Metabolites detected in bronchoalveolar lavage fluid from children with Mycoplasma pneumoniae pneumonia (negative ion mode)

Bronchoalveolar lavage fluid was collected by bronchoscopy from children with pneumonia caused by Mycoplasma pneumoniae, some of whom were also infected with adenovirus or influenza A virus. The fluid was dried, extracted with methanol and profiled by untargeted liquid chromatography–mass spectrometry in negative ion mode. Lavage fluid samples the lining fluid of the airways and alveoli, diluted by the saline used to wash them, together with any cells and debris it picks up.

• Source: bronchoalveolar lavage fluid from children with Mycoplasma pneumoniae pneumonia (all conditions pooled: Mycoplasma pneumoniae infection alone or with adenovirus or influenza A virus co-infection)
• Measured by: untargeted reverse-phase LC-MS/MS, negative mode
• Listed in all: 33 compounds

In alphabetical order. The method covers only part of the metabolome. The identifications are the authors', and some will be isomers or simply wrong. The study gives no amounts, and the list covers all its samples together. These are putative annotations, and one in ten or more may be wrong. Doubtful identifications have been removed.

3-Methyl-2-oxobutanoic acid; 4-Hydroxybenzoic acid; ADMA; Ala-Glu; Arginine; Ascorbic acid; Aspartic acid; Capric acid; Cysteine-glutathione disulfide; FA 24:1; Glu-Glu; Glu-Leu; Glutaric acid; Glycerophosphoric acid; Guanosine; Hippuric acid; LPC 16:0; Myristic acid; N-Acetylleucine; N-Acetylneuraminic acid; N-Acetylphenylalanine; N2-Acetylornithine; Nonanoic acid.
Palmitoleic acid; PC 16:0_18:2; PC 18:1_18:1; Pentadecanoic acid; Phenol sulfate; Pro-Hyp; Thymidine; Thymine; Uridine; Xanthine.

The compounds span amino acids, short dipeptides, nucleosides and bases, and free fatty acids, alongside a few phospholipids. Ascorbic acid, a major antioxidant of the airway lining fluid, is among them, as are compounds such as hippuric acid and phenol sulfate that are also common in blood. Lavage fluid can carry blood and cells from the airway, so not every compound need come from the lining fluid itself.